Membrane lipids of mouse splenic CD8+ T cells after 24 h of in vitro activation versus naive cells (negative-mode lipidomics)

CD8+ T cells were purified from mouse spleens and activated in culture with plate-bound anti-CD3, which triggers the T cell receptor, soluble anti-CD28 for costimulation, and interleukin-2. Equal numbers of cells were harvested at 24 h and before activation, and the lipid phase of a chloroform–methanol extract was analysed by reversed-phase LC-MS in negative ion mode. Activation drives naive T cells to grow and begin proliferating, which demands new membrane synthesis.

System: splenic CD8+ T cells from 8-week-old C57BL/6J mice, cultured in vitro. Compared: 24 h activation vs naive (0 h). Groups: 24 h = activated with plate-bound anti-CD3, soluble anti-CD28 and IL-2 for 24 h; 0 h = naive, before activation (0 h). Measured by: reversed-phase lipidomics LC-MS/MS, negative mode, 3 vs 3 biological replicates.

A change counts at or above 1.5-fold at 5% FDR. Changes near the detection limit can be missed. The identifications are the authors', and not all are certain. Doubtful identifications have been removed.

Of 46 compounds tested, 18 were higher and 1 lower in “24 h” than in “0 h”.

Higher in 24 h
molecule,fold change,consistent replicates,q
PC 16:0_16:1,6.9-fold,3/3,6e-06
PC 14:0_16:0,6.6-fold,3/3,6e-06
PG 16:0_18:1,6.5-fold,3/3,4e-05
PI 38:3,6-fold,3/3,2e-05
PI 18:0_18:1,4.6-fold,3/3,0.0006
PI 16:0_18:1,4.4-fold,3/3,4e-05
PI 16:0_20:4,3.7-fold,3/3,4e-05
HexCer 18:1;O2/16:0,3.6-fold,3/3,4e-05
Cer 18:1;O2/24:0,3.3-fold,3/3,5e-05
LPE 16:0,2.9-fold,3/3,0.001
PE 16:0_18:1,2.7-fold,3/3,0.0002
PE 16:0_22:6,2.5-fold,3/3,0.0006
PE O-16:1_18:1,2.3-fold,3/3,0.0006
PC 16:0_22:6,2.2-fold,3/3,0.0006
PC 18:0_22:6,2.2-fold,3/3,0.001
HexCer 18:1;O2/24:0,2.2-fold,3/3,0.002
PE 16:0_18:0,2-fold,3/3,0.003
PC 16:0_18:1,1.9-fold,3/3,0.001

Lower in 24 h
name,fold change,consistent replicates,q
PC 18:0_20:4,1.6-fold,3/3,0.009

Phosphatidylcholines, phosphatidylinositols and PG 16:0_18:1 with saturated or monounsaturated chains, such as PC 16:0_16:1 and PC 14:0_16:0, rise the most, alongside a ceramide and hexosylceramides. The arachidonate-containing PC 18:0_20:4 falls. Activated cells become much larger, so with equal cell numbers sampled part of the rise reflects more membrane per cell.